**Metabolites in the ascending colon compartment of a human fecal SHIME fermenter (positive-mode LC-MS)**

A human fecal community was grown in a SHIME in vitro gut model. There, feed containing plant polysaccharides, starch, yeast extract, peptone and mucin, mixed with pancreatic juice and ox bile, flows through vessels that simulate successive colon regions. The ascending colon vessel is the first colonic stage and is held at the most acidic pH (5.6-5.9). Cell-free supernatants taken on sampling days across 22 days were profiled by untargeted reversed-phase LC-MS in positive ion mode.

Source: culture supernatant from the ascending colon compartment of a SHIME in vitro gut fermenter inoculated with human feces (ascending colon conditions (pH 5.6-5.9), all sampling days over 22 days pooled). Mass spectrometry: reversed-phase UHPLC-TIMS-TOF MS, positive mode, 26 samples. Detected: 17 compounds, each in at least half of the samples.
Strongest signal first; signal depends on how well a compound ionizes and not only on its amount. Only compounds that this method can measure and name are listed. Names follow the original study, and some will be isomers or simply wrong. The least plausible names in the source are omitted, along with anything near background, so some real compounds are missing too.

Leucine: detected in 24 of 26; Choline; Arginine: detected in 22 of 26; Cyclo(Leu-Pro); 12-Ketolithocholic acid: detected in 24 of 26; Pyroglutamic acid; Phenylalanine; Glycerophosphocholine: detected in 24 of 26; Cyclo(Pro-Val); Cyclo(Pro-Tyr); N1-Acetylspermidine; LPC 18:0; LPC 16:0; Riboflavin; N-Acetylcadaverine.
Nicotinic acid; Indolelactic acid: detected in 24 of 26.

Free leucine and arginine and choline head the list, consistent with a vessel that still holds much of the fresh feed; phenylalanine ranks lower. Cyclic dipeptides such as cyclo(Leu-Pro), cyclo(Pro-Val) and cyclo(Pro-Tyr) are also prominent. The 26 samples are repeated time points from two parallel units seeded with one donor's feces, spanning the whole run, including the early days when the community was still adapting.